**Aroma volatiles of ripe oriental melon fruit flesh from self-grafted plants**

Flesh from the central part of ripe 'Qingxian Yangjiaocui' oriental melons (Cucumis melo), picked 42 days after pollination, was sampled from greenhouse plants grafted onto their own variety as rootstock. Self-grafting makes these plants a control for comparisons with other rootstocks, such as pumpkin, that are widely used in melon growing. The volatiles released from fresh pulp into the headspace were trapped on a solid-phase microextraction fibre and identified by gas chromatography-mass spectrometry through library spectrum and retention index matching.

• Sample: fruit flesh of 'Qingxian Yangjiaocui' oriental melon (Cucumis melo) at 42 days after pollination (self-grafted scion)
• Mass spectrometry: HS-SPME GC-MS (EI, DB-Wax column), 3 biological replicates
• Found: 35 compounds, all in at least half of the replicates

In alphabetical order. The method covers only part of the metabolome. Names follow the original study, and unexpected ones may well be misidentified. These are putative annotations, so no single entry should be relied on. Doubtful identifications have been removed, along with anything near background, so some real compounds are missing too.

• (Z)-6-Nonen-1-ol
• 1-Heptanol
• 1-Hexanol
• 1-Nonanol
• 1-Octanol
• 1-Octen-3-ol
• 2-(Methylthio)ethanol
• 2-Hexenal
• 2-Methyl-2-butenal
• 2-Methylbutyl acetate
• 2-Nonenal
• 2-Phenylethanol
• 3,6-Nonadien-1-ol
• 3-(Methylthio)-1-propanol
• 3-(Methylthio)propyl acetate
• Benzaldehyde
• Benzyl alcohol
• Butyl acetate
• Caproic acid or 2-Octenal
• Caprylic acid
• cis-3-Nonen-1-ol
• cis-6-Nonenal
• Dimethyl disulfide
• Ethyl (methylthio)acetate
• Ethyl 2-methylbutyrate
• Ethyl 3-(methylthio)propionate
• Ethyl 3-hydroxybutyrate
• Ethyl butyrate
• Ethyl hexanoate
• Ethyl isovalerate
• Heptanal
• Hexyl acetate
• Isobutyl acetate
• Methyl 2-methylbutanoate
• trans,cis-2,6-Nonadien-1-ol

The list holds the main classes of melon aroma compounds. These are acetate and ethyl esters such as hexyl acetate, ethyl butyrate and ethyl 2-methylbutyrate, nine-carbon alcohols and aldehydes such as cis-6-nonenal and 3,6-nonadien-1-ol that form from fatty acids through the lipoxygenase pathway, and sulfur volatiles such as 3-(methylthio)propyl acetate and ethyl (methylthio)acetate that derive from methionine. These are headspace measurements named by spectral library match, so one entry could be told apart only as caproic acid or 2-octenal.